## Isethionic acid

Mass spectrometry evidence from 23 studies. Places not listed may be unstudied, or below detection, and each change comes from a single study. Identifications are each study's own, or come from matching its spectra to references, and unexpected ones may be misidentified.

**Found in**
feces (Homo sapiens); 4 studies
blood serum (Mus musculus); 4 studies
feces (Mus musculus); 3 studies
brain (Mus musculus); 2 studies
liver (Mus musculus); 2 studies
cultured cells (Chaetoceros affinis); 1 study
blood plasma (Mus musculus); 1 study
liver (Rattus norvegicus); 1 study
colon (Rattus norvegicus); 1 study
urine (Rattus norvegicus); 1 study
blood plasma (Rattus norvegicus); 1 study
blood serum (Sus scrofa); 1 study

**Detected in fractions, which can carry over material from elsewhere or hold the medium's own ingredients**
duodenum, mucus (Camelus bactrianus); 1 study
jejunum, mucus (Camelus bactrianus); 1 study
ileum, mucus (Camelus bactrianus); 1 study
seawater, dissolved metabolites (Gorgonia ventalina); 1 study
seawater, dissolved metabolites (Plexaura homomalla); 1 study
seawater, dissolved metabolites (Porites astreoides); 1 study
seawater, dissolved metabolites (Pseudodiploria strigosa); 1 study
seawater, dissolved metabolites (Ramicrusta textilis); 1 study
seawater, dissolved metabolites (Siderastrea siderea); 1 study
seawater, dissolved fraction (microbial community); 1 study
seawater, dissolved metabolites (microbial community); 1 study
coral reef seawater, dissolved organic matter (microbial community); 1 study

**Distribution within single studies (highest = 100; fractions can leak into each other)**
Camelus bactrianus: jejunum mucus 100, ileum mucus 84, duodenum mucus 35

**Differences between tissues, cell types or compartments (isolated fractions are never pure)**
Camelus bactrianus mucus; ileal vs duodenal Peyer's patches: 2.5x higher (n=6)